Title: PC 36:5

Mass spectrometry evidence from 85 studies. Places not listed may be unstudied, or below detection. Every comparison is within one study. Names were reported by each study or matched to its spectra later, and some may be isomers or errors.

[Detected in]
  blood serum (Homo sapiens); 12 studies
  blood plasma (Homo sapiens); 8 studies
  liver (Mus musculus); 5 studies
  heart (Mus musculus); 4 studies
  blood serum (Mus musculus); 3 studies
  blood plasma (Macaca mulatta with Plasmodium knowlesi); 2 studies
  colon contents (Mus musculus); 2 studies
  whole body (Anopheles coluzzii with Plasmodium falciparum); 1 study
  seed (Arabidopsis thaliana); 1 study
  root (Arabidopsis thaliana); 1 study
  shoot (Arabidopsis thaliana); 1 study
  seedling (Arabidopsis thaliana); 1 study
  wing (Bombyx mori); 1 study
  BmN cells (Bombyx mori); 1 study
  young adult (Caenorhabditis elegans); 1 study
  adult (Caenorhabditis elegans); 1 study
  copepodite (Calanus helgolandicus with Calanus finmarchicus); 1 study
  liver (Canis lupus familiaris); 1 study
  lung (Canis lupus familiaris); 1 study
  lung (Canis lupus familiaris with Toxocara canis); 1 study
  seed (Chenopodium album); 1 study
  seed (Chenopodium formosanum); 1 study
  seed (Chenopodium quinoa); 1 study
  larva (Danio rerio); 1 study
  liver (Eleutheronema tetradactylum); 1 study
  blood plasma (Gadus morhua); 1 study
  peripheral blood mononuclear cells (Homo sapiens); 1 study
  foreskin fibroblasts (Homo sapiens); 1 study
  Huh7 cells (Homo sapiens); 1 study
  iPSC-derived neural cells (Homo sapiens); 1 study
  skeletal muscle (Homo sapiens); 1 study
  heart left ventricle (Homo sapiens); 1 study
  colorectal tumor (Homo sapiens); 1 study
  neuroblastoma PDX-derived organoid cells (Homo sapiens); 1 study
  breast milk (Homo sapiens); 1 study
  colorectal cancer organoids (Homo sapiens); 1 study
  HEK293 cells (Homo sapiens); 1 study
  esophageal squamous cell carcinoma cells (Homo sapiens); 1 study
  colon (Macaca fascicularis); 1 study
  blood plasma (Macaca fascicularis with Plasmodium knowlesi); 1 study
  bone marrow plasma (Macaca fascicularis with Plasmodium knowlesi); 1 study
  blood plasma (Macaca mulatta with Plasmodium coatneyi); 1 study
  bone marrow plasma (Macaca mulatta with Plasmodium knowlesi); 1 study
  hepatopancreas (Macrobrachium rosenbergii); 1 study
  gastrocnemius muscle (Mus musculus); 1 study
  tumor-associated macrophages (Mus musculus); 1 study
  blood plasma (Mus musculus); 1 study
  colon contents (Mus musculus with Toxoplasma gondii); 1 study
  brain (Mus musculus); 1 study
  inner ear (Mus musculus); 1 study
  CD8-positive T cells (Mus musculus); 1 study
  brown adipose tissue (Mus musculus); 1 study
  cerebral cortex (Mus musculus); 1 study
  colon contents (Mus musculus with Trichinella spiralis); 1 study
  alveolar macrophages (Mus musculus); 1 study
  ovary (Mytilus edulis); 1 study
  testis (Mytilus edulis); 1 study
  skeletal muscle satellite cells (Ovis aries); 1 study
  feces (Rattus norvegicus); 1 study
  blood plasma (Rattus norvegicus); 1 study
  liver (Rattus norvegicus); 1 study
  leaf (Solanum lycopersicum); 1 study
  leaf (Zea mays); 1 study
  ocean water column (microbial community); 1 study

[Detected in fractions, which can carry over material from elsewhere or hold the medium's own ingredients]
  liver, microsomes (Gadus morhua); 1 study
  blood plasma, very-low-density lipoproteins (Homo sapiens); 1 study
  bone marrow, blood plasma (Macaca mulatta with Plasmodium knowlesi); 1 study
  hepatocytes, lipid droplets (Mus musculus); 1 study

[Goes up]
  6-month convalescence vs acute COVID-19 [EDTA blood plasma of adults]: 1.7× (n=117)
  12 h activation vs naive (0 h) [splenic CD8+ T cells from 8-week-old C57BL/6J mice, cultured in vitro]: 2.4× (n=3)
  insulin adipogenic induction vs uninduced [cultured skeletal muscle satellite cells isolated from longissimus dorsi of 1-day-old Hu sheep]: 1.8× (n=6)

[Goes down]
  acute COVID-19 (at hospital admission) vs healthy controls [EDTA blood plasma of adults]: 1.7× (n=28)
  chronic hepatitis B HBeAg-negative phase vs healthy [human blood serum]: 1.7× (n=18)
  96 h after activation vs naive (0 h) [splenic CD8+ T cells from 8-week-old C57BL/6J mice, cultured in vitro]: 1.6× (n=3)

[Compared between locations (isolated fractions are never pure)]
  ovary vs testis [Mytilus edulis]: 1.5× lower (n=43)